**Saponins and phytoecdysteroids in mature goosefoot (Chenopodium album) seeds**

Chenopodium album, or goosefoot, is a weedy wild relative of quinoa. Seeds of one accession grown alongside a quinoa panel were ground whole. The polar phase of a methyl-tert-butyl-ether/methanol/water extraction was analysed by reverse-phase LC-MS in negative mode; saponins were annotated from their in-source fragments in positive mode.

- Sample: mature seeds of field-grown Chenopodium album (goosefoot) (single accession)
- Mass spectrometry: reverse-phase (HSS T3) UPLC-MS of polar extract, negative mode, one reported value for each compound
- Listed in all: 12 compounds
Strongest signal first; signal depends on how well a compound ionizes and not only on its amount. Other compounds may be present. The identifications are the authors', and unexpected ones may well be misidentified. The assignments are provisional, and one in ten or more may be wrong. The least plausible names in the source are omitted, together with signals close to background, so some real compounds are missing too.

20-Hydroxyecdysone; Oleanolic acid GlcA; Polypodine; Oleanolic acid hexosyl-glucuronide; Phytolaccagenic acid GlcA-Hex-Hex-Hex; Makisterone; Serjanic acid GlcA-Hex-Hex-Hex; Serjanic acid GlcA-Hex-Hex; Phytolaccagenic acid GlcA-Hex-Hex; Hederagenin GlcA; Serjanic acid GlcA-Hex; Serjanic acid GlcA.

20-Hydroxyecdysone gives by far the strongest signal, with polypodine and makisterone also detected. Among the saponins, oleanolic acid glucuronides and a phytolaccagenic acid glycoside are the most intense.